## Leu-His

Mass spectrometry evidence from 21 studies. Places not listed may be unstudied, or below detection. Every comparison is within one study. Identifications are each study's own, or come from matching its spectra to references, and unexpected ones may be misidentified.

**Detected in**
feces (Homo sapiens)  3 studies
feces (Mus musculus)  2 studies
intestinal contents (Acrossocheilus fasciatus)  1 study
whole body (Anopheles coluzzii with Plasmodium falciparum)  1 study
fruiting body (Auricularia heimuer)  1 study
cecum (Gallus gallus)  1 study
HK-2 cells (Homo sapiens)  1 study
A549 cells (Homo sapiens)  1 study
A549 cells (Homo sapiens with Alphainfluenzavirus influenzae)  1 study
intestinal contents (Micropterus salmoides)  1 study
feces (Mus musculus with Rhizopus microsporus)  1 study
tumor-associated macrophages (Mus musculus)  1 study
liver (Mus musculus)  1 study
stomach (Mus musculus)  1 study
colon contents (Mus musculus)  1 study
oocytes (Sus scrofa)  1 study

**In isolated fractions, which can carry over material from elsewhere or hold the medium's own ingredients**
cell suspension culture, soluble fraction (Arabidopsis thaliana)  1 study
cultured cells, culture medium (Rhizopus microsporus)  1 study
cultured cells, culture medium (Saccharomyces cerevisiae)  1 study
cultured cells, extracellular vesicles (Shewanella oneidensis)  1 study

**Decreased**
influenza A H1N1 (WSN) infection vs mock, in human A549 lung adenocarcinoma cells: 2.5-fold (n=6)